Serum metabolites in adults with pulmonary tuberculosis and type 2 diabetes compared with healthy adults, positive-mode LC-MS

Serum was collected from newly diagnosed adults with pulmonary tuberculosis who also had type 2 diabetes, and from healthy volunteers. Small molecules were profiled by untargeted reversed-phase liquid chromatography–tandem mass spectrometry in positive ion mode. Diabetes is a known risk factor for tuberculosis and for worse tuberculosis outcomes, and both diseases alter systemic metabolism.

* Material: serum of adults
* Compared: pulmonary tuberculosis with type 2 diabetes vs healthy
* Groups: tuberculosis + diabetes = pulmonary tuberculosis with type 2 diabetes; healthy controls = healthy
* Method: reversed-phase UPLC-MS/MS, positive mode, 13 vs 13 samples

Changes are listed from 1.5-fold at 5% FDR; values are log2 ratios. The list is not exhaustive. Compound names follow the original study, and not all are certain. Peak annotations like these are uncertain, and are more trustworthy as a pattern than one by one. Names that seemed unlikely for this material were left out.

Of 88 compounds compared, none was higher and 1 lower in “tuberculosis + diabetes” than in “healthy controls”.

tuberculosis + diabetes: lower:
Compound,Log2 fold change
Trimethylamine N-oxide,-2.5

Trimethylamine N-oxide was lower in the patients. It is made by the liver from trimethylamine that gut bacteria release from dietary choline, carnitine and fish, and it is cleared by the kidneys. Diet, hospital care, gut flora and renal function can all shift its serum level, so the difference may not reflect the diseases themselves.